**Annotated leaf metabolites of Aldama arenaria**

Dried leaves of Aldama arenaria, a Brazilian sunflower-tribe Asteraceae, were extracted with aqueous ethanol and defatted with hexane. The extract was then profiled by liquid chromatography with high-resolution mass spectrometry. This was part of a screen of Asteraceae for inhibitors of dihydroorotate dehydrogenase from Leishmania major, an enzyme needed to make pyrimidines.

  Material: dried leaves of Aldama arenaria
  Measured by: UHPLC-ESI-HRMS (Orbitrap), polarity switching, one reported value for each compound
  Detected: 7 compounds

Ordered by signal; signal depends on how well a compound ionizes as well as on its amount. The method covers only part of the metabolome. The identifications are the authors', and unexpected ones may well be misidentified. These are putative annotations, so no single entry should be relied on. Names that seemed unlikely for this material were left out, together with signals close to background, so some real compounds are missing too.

  Rutin
  Quinic acid
  Quercetin 3-O-glucuronide
  4,5-Dicaffeoylquinic acid
  Kaempferol 3-O-rutinoside
  Methyl 5-O-caffeoylquinate
  Narcissin

Flavonol glycosides are prominent in this list, including rutin, quercetin 3-O-glucuronide, kaempferol 3-O-rutinoside and narcissin (isorhamnetin 3-O-rutinoside). Quinic acid and caffeoylquinic acid esters make up most of the remaining signal.